**Fructose (entries 1 to 198 of 396)**

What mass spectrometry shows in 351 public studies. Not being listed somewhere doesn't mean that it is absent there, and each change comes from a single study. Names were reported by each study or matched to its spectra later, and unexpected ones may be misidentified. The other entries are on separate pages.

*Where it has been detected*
feces (Mus musculus): 21 studies
feces (Homo sapiens): 17 studies
blood plasma (Homo sapiens): 17 studies
liver (Mus musculus): 16 studies
blood serum (Mus musculus): 15 studies
blood serum (Homo sapiens): 13 studies
urine (Homo sapiens): 7 studies
cecal contents (Mus musculus): 6 studies
root (Arabidopsis thaliana): 4 studies
leaf (Arabidopsis thaliana): 4 studies
rumen fluid (Bos taurus): 4 studies
cecal contents (Gallus gallus): 4 studies
blood plasma (Mus musculus): 4 studies
head (Drosophila melanogaster): 3 studies
saliva (Homo sapiens): 3 studies
colon contents (Mus musculus): 3 studies
brain (Mus musculus): 3 studies
liver (Rattus norvegicus): 3 studies
shoot (Arabidopsis thaliana): 2 studies
seed (Arabidopsis thaliana): 2 studies
milk (Bos taurus): 2 studies
cultured cells (Candida glabrata): 2 studies
larva (Danio rerio): 2 studies
cultured cells (Escherichia coli): 2 studies
liver (Homo sapiens): 2 studies
breast milk (Homo sapiens): 2 studies
MDA-MB-231 cells (Homo sapiens): 2 studies
intestinal contents (Larimichthys crocea): 2 studies
shoot (Lotus japonicus): 2 studies
colon (Mus musculus): 2 studies
heart (Mus musculus): 2 studies
gastrocnemius muscle (Mus musculus): 2 studies
quadriceps muscle (Mus musculus): 2 studies
leaf (Nicotiana tabacum): 2 studies
seed (Oryza sativa): 2 studies
grain (Oryza sativa): 2 studies
longissimus dorsi muscle (Ovis aries): 2 studies
blood serum (Rattus norvegicus): 2 studies
tuber (Solanum tuberosum): 2 studies
biofilm (Staphylococcus aureus): 2 studies
cultured cells (Streptococcus pneumoniae): 2 studies
blood serum (Sus scrofa): 2 studies
feces (Sus scrofa): 2 studies
cultured cells (Synechococcus sp.): 2 studies
leaf (Vitis vinifera): 2 studies
rhizosphere soil (microbial community): 2 studies
leaf (Agave americana): 1 study
cultured cells (Alexandrium sp.): 1 study
leaf (Amaranthus caudatus): 1 study
seed (Amaranthus caudatus): 1 study
leaf (Amaranthus cruentus): 1 study
seed (Amaranthus cruentus): 1 study
leaf (Amaranthus hypochondriacus): 1 study
seed (Amaranthus hypochondriacus): 1 study
cultured cells (Amphidinium sp.): 1 study
feces (Andrias davidianus): 1 study
hindgut (Apis mellifera): 1 study
leaf (Arabidopsis lyrata): 1 study
seedling (Arabidopsis thaliana): 1 study
cell suspension culture (Arabidopsis thaliana): 1 study
aerial parts (Arabidopsis thaliana): 1 study
mycelium (Aspergillus fumigatus): 1 study
conidia (Aspergillus nidulans): 1 study
thallus (Athalamia hyalina): 1 study
grain (Avena sativa): 1 study
taproot (Beta vulgaris): 1 study
midgut (Bombyx mori): 1 study
sperm (Bos javanicus): 1 study
rectal contents (Bos taurus): 1 study
mammary gland (Bos taurus): 1 study
mesophyll cells (Brassica napus): 1 study
guard cells (Brassica napus): 1 study
shoot (Brassica napus): 1 study
biofilm (Candida albicans): 1 study
biofilm (Candida albicans with Staphylococcus aureus): 1 study
blood plasma (Canis lupus familiaris): 1 study
ovary (Canis lupus familiaris): 1 study
blood serum (Canis lupus familiaris): 1 study
skin (Capra hircus): 1 study
rumen fluid (Capra hircus): 1 study
blood serum (Capra hircus): 1 study
ovary (Capra hircus): 1 study
uterus (Capra hircus): 1 study
feces (Cervus elaphus): 1 study
cultured cells (Chaetoceros sp.): 1 study
cultured cells (Chlamydomonas reinhardtii): 1 study
cultured cells (Chlorella sp.): 1 study
fruit pith (Citrus reticulata): 1 study
leaf (Cucumis sativus): 1 study
hindgut (Cyprinus carpio): 1 study
hindgut (Cyprinus carpio with Aeromonas hydrophila): 1 study
larva (Danio rerio with Streptococcus pneumoniae): 1 study
cultured cells (Ditylum sp.): 1 study
whole body (Drosophila melanogaster): 1 study
muscle (Drosophila melanogaster): 1 study
cultured cells (Dunaliella sp.): 1 study
intestine (Eleutheronema tetradactylum): 1 study
cultured cells (Emiliania huxleyi): 1 study
cultured cells (Enterococcus faecalis): 1 study
feces (Felis catus): 1 study
root (Fragaria x ananassa): 1 study
fruit (Fragaria x ananassa): 1 study
fruit (Fragaria × ananassa): 1 study
blood serum (Gallus gallus): 1 study
seminal plasma (Gallus gallus): 1 study
fruit peel (Garcinia mangostana): 1 study
mycelium (Glomerella cingulata): 1 study
hypocotyl (Glycine max with Rhizoctonia solani): 1 study
root (Glycine max): 1 study
tempeh (Glycine max with Rhizopus sp.): 1 study
leaf (Glycine soja): 1 study
root (Glycine soja): 1 study
HEK293 cells (Homo sapiens): 1 study
colostrum (Homo sapiens): 1 study
seminal plasma (Homo sapiens): 1 study
biliary organoids (Homo sapiens): 1 study
SH-SY5Y cells (Homo sapiens): 1 study
bronchial epithelial lining fluid (Homo sapiens): 1 study
nasal lavage fluid (Homo sapiens): 1 study
sputum (Homo sapiens): 1 study
Ramos cells (Homo sapiens): 1 study
B cells (Homo sapiens): 1 study
B cells (Homo sapiens with Human gammaherpesvirus 4): 1 study
PC-3M cells (Homo sapiens): 1 study
patient-derived xenograft tumor (Homo sapiens with Mus musculus): 1 study
breast tumor (Homo sapiens): 1 study
meconium (Homo sapiens): 1 study
blood plasma (Homo sapiens with Trypanosoma brucei): 1 study
semen (Homo sapiens): 1 study
MCF-7 cells (Homo sapiens): 1 study
glioblastoma xenograft (Homo sapiens with Mus musculus): 1 study
nasal mucus (Homo sapiens): 1 study
neuroepithelial stem cells (Homo sapiens): 1 study
HepG2 cells (Homo sapiens): 1 study
Jurkat cells (Homo sapiens): 1 study
MOLT-16 cells (Homo sapiens): 1 study
follicular fluid (Homo sapiens): 1 study
pancreas (Homo sapiens): 1 study
Panc 10.05 cells (Homo sapiens): 1 study
leaf (Hordeum vulgare): 1 study
grain (Hordeum vulgare): 1 study
fruit pulp (Hylocereus monacanthus x Hylocereus undatus): 1 study
ISE6 cells (Ixodes scapularis): 1 study
ISE6 cells (Ixodes scapularis with Anaplasma phagocytophilum): 1 study
ISE6 cells (Ixodes scapularis with Borrelia burgdorferi): 1 study
ISE6 cells (Ixodes scapularis with Rickettsia buchneri): 1 study
flower (Kalanchoe fedtschenkoi): 1 study
shoot tip (Kalanchoe fedtschenkoi): 1 study
root tip (Kalanchoe fedtschenkoi): 1 study
cultured cells (Klebsiella pneumoniae): 1 study
shoot (Lavandula angustifolia): 1 study
whole plant (Lemna aequinoctialis): 1 study
leaf (Lolium perenne): 1 study
shoot (Lotus burttii): 1 study
shoot (Lotus corniculatus): 1 study
shoot (Lotus creticus): 1 study
shoot (Lotus filicaulis): 1 study
shoot (Lotus tenuis): 1 study
shoot (Lotus uliginosus): 1 study
bud (Lycium barbarum): 1 study
forewing (Lycorma delicatula): 1 study
fruit flesh (Malus domestica): 1 study
root (Medicago sativa): 1 study
seed (Medicago truncatula): 1 study
cultured cells (Microchloropsis gaditana): 1 study
root (Monochasma savatieri): 1 study
duodenal contents (Mus musculus): 1 study
jejunal contents (Mus musculus): 1 study
ileal contents (Mus musculus): 1 study
bone marrow-derived dendritic cells (Mus musculus): 1 study
hepatocellular carcinoma (Mus musculus): 1 study
feces (Mus musculus with Rhizopus microsporus): 1 study
jejunum (Mus musculus): 1 study
4T1 tumor (Mus musculus): 1 study
kidney (Mus musculus): 1 study
intestinal contents (Mus musculus): 1 study
intestine (Mus musculus): 1 study
colorectal tumor (Mus musculus): 1 study
lung (Mus musculus): 1 study
liver tumor (Mus musculus): 1 study
J2 macrophages (Mus musculus): 1 study
J2 macrophages (Mus musculus with Cowpox virus): 1 study
stomach (Mus musculus): 1 study
lens fiber cells (Mus musculus): 1 study
epididymal white adipose tissue (Mus musculus): 1 study
skeletal muscle (Mus musculus): 1 study
visceral white adipose tissue (Mus musculus): 1 study
embryonic stem cells (Mus musculus): 1 study
prostate (Mus musculus): 1 study
placenta (Mus musculus): 1 study
fetal serum (Mus musculus): 1 study
cerebral cortex (Mus musculus): 1 study
embryonic fibroblasts (Mus musculus): 1 study
striatum (Mus musculus): 1 study
spleen (Mus musculus): 1 study
spleen (Mus musculus with Vibrio parahaemolyticus): 1 study
leaf (Nicotiana benthamiana): 1 study
leaf (Nicotiana tabacum with Bacillus velezensis): 1 study